Title: Metabolite changes between 10 and 14 days after flowering in grains of japonica rice cultivar Nipponbare

Developing grains of the field-grown japonica rice cultivar Nipponbare were compared at 14 and 10 days after flowering, during active storage-reserve accumulation in the endosperm. Freeze-dried grain was extracted with aqueous methanol and analysed by reverse-phase LC-MS in positive mode.

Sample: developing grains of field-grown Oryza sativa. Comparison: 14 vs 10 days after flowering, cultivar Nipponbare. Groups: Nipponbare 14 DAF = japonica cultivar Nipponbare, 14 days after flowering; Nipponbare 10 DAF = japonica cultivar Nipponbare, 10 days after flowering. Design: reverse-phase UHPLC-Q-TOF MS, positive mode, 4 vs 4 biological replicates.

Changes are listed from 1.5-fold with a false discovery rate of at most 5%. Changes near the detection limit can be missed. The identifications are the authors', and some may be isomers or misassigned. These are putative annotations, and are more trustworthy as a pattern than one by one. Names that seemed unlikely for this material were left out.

Of 52 compounds tested, 5 were higher and 6 lower in “Nipponbare 14 DAF” than in “Nipponbare 10 DAF”.

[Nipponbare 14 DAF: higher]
1-Aminocyclopropanecarboxylic acid: 1.8-fold, 4/4 agree; Glutamic acid: 1.8-fold, 4/4 agree; Tricin O-hexosyl-O-hexoside: 1.6-fold, 4/4 agree; 4-Guanidinobutanoic acid: 1.6-fold, 4/4 agree; LPC 14:0: 1.5-fold, 4/4 agree.

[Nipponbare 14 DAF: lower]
Pipecolic acid: 4.6-fold, 4/4 agree; Pheophorbide A: 3.7-fold, 4/4 agree; GABA: 3.5-fold, 4/4 agree; Argininosuccinic acid: 3-fold, 4/4 agree; Proline: 1.7-fold, 4/4 agree; Lysine: 1.7-fold, 4/4 agree.

Pipecolic acid, pheophorbide A, GABA and argininosuccinic acid fall three- to fivefold, and proline and lysine decline more modestly. The ethylene precursor 1-aminocyclopropanecarboxylic acid, glutamic acid and a tricin dihexoside rise slightly.